Title: PC O-38:5

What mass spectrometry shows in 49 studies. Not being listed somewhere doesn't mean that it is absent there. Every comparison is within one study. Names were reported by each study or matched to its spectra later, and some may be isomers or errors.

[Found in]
  blood serum (Homo sapiens); 7 studies
  blood plasma (Homo sapiens); 5 studies
  heart (Mus musculus); 3 studies
  blood plasma (Macaca mulatta with Plasmodium knowlesi); 2 studies
  young adult (Caenorhabditis elegans); 1 study
  peripheral blood mononuclear cells (Homo sapiens); 1 study
  Huh7 cells (Homo sapiens); 1 study
  iPSC-derived neural cells (Homo sapiens); 1 study
  skeletal muscle (Homo sapiens); 1 study
  iPSC-derived brain organoids (Homo sapiens); 1 study
  heart left ventricle (Homo sapiens); 1 study
  colorectal tumor (Homo sapiens); 1 study
  neuroblastoma PDX-derived organoid cells (Homo sapiens); 1 study
  HEK293 cells (Homo sapiens); 1 study
  OVCAR-8 cells (Homo sapiens); 1 study
  corpus callosum (Homo sapiens); 1 study
  monocyte-derived macrophages (Homo sapiens with Mycobacterium tuberculosis); 1 study
  blood plasma (Macaca fascicularis with Plasmodium knowlesi); 1 study
  bone marrow plasma (Macaca fascicularis with Plasmodium knowlesi); 1 study
  blood plasma (Macaca mulatta with Plasmodium coatneyi); 1 study
  bone marrow plasma (Macaca mulatta with Plasmodium knowlesi); 1 study
  gastrocnemius muscle (Mus musculus); 1 study
  liver (Mus musculus); 1 study
  C2C12 cells (Mus musculus); 1 study
  hepatocytes (Mus musculus); 1 study
  subcutaneous adipose tissue (Mus musculus); 1 study
  renal proximal tubule cells (Mus musculus); 1 study
  brain (Mus musculus); 1 study
  CD8-positive T cells (Mus musculus); 1 study
  brown adipose tissue (Mus musculus); 1 study
  blood plasma (Mus musculus); 1 study
  skin (Mus musculus); 1 study
  cerebral cortex (Mus musculus); 1 study
  alveolar macrophages (Mus musculus); 1 study
  ovary (Mytilus edulis); 1 study
  testis (Mytilus edulis); 1 study
  blood plasma (Rattus norvegicus); 1 study

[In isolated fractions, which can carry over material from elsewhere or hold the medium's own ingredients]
  blood plasma, very-low-density lipoproteins (Homo sapiens); 1 study
  bone marrow, blood plasma (Macaca mulatta with Plasmodium knowlesi); 1 study
  BV-2 cells, culture medium (Mus musculus); 1 study

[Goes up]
  Scd1 knockout vs wild type, both differentiated for 96 h [mouse C2C12 cells]: 1.7x (n=3)
  Scd1 knockout vs wild type, both differentiated with 10 µM oleic acid [mouse C2C12 cells]: 1.7x (n=3)

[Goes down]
  24 h activation vs naive (0 h) [splenic CD8+ T cells from 8-week-old C57BL/6J mice, cultured in vitro]: 2x (n=3)
  48 h activation vs naive (0 h) [splenic CD8+ T cells from 8-week-old C57BL/6J mice, cultured in vitro]: 1.7x (n=3)
  lymphatic endothelial cell ablation (Lyve1-DTA) vs Lyve1-tdTomato control, both after tooth extraction [upper jaw bone around the first molar extraction site of 10-week-old mice]: 1.7x (n=6)